# Plasma metabolite differences between hepatocellular carcinoma and benign liver lesions (positive-mode HILIC LC-MS)

Plasma from patients with hepatocellular carcinoma (HCC) was compared with plasma from patients with benign liver lesions by untargeted positive-mode HILIC Orbitrap mass spectrometry. This contrast asks which plasma metabolites distinguish malignant from benign liver disease, and HCC patients more often carry cirrhosis.

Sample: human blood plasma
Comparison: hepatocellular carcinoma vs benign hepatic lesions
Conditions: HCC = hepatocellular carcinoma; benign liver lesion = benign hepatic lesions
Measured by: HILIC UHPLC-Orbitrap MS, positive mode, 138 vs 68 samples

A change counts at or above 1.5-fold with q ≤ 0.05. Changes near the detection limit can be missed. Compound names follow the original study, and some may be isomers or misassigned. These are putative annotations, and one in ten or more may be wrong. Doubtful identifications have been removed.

Of 82 compounds compared, 3 were higher and 1 lower in “HCC” than in “benign liver lesion”.

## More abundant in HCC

| name | fold | replicates agreeing |
| --- | --- | --- |
| Glycocholic acid | 2.6-fold | 120/138 |
| Glycodeoxycholic acid | 2.6-fold | 121/138 |
| 1-Methylguanosine | 1.8-fold | 104/128 |

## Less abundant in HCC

| metabolite | fold | replicates agreeing |
| --- | --- | --- |
| Ergothioneine | 1.6-fold | 110/138 |

Glycocholic acid and glycodeoxycholic acid are higher in HCC, which may reflect more frequent cirrhosis and impaired bile acid clearance in HCC patients. Ergothioneine, which comes from the diet, is lower.